**Untargeted metabolite profile of leaf 11 in unwounded Arabidopsis thaliana Col-0 given DMSO on leaf 8**

In a control setup for a jasmonate signalling study, leaf 8 of short-day-grown Arabidopsis thaliana Col-0 plants was treated on its surface with DMSO, the carrier for the JAR1 inhibitor jarin-1, and plants were left unwounded. Leaf 11, a younger leaf that received no treatment itself, was harvested separately and profiled by reverse-phase LC-MS in positive mode.

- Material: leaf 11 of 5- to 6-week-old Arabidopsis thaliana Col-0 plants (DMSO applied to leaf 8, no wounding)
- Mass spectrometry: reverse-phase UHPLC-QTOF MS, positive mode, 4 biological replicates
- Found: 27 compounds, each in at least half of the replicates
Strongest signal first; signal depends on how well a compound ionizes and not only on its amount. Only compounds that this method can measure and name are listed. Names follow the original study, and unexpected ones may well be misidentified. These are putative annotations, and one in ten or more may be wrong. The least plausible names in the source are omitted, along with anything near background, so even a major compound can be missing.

- Kaempferitrin
- Sucrose
- 8-Methylsulfinyloctyl isothiocyanate
- Glucoraphanin
- Glutamic acid
- Adenine
- Afzelin
- Glutamine
- Guanine
- 8-Methylsulfinyloctyl glucosinolate
- LPC 18:3
- Phosphocholine
- Phenylalanine
- LPE 16:0
- LPE 18:2
- 7-Methylsulfinylheptyl isothiocyanate
- Phytosphingosine
- Salicylic acid 2-O-glucoside
- Tryptophan
- Glutathione
- 4-Methoxyindole-3-carbaldehyde
- Indole-3-carboxylic acid
- Scopoletin
- Pantothenic acid
- Tyrosine
- Adenosine
- Isoleucine

Besides kaempferitrin and sucrose, 8-methylsulfinyloctyl isothiocyanate ranks high, together with its parent glucosinolate and glucoraphanin. Isothiocyanates are normally released from glucosinolates by myrosinase upon tissue damage, so part of this signal may arise during harvest or extraction rather than in the intact leaf. Adenine and guanine are also comparatively prominent here.